**MLCL 56:5**

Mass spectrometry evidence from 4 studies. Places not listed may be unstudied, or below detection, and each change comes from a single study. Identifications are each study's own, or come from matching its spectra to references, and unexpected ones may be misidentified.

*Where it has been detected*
- heart left ventricle (Homo sapiens) — 1 study
- gastrocnemius muscle (Mus musculus) — 1 study
- heart (Mus musculus) — 1 study
- brown adipose tissue (Mus musculus) — 1 study

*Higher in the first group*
- heart of mice | Taz knockout vs wild type, both on control chow | 2.4x (n=6)